# Octacosanol

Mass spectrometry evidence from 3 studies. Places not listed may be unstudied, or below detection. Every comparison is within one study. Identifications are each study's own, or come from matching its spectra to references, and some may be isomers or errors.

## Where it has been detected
• mesophyll cells (Brassica napus) [1 study]
• fruit (Panax ginseng) [1 study]
• tuber (Solanum tuberosum) [1 study]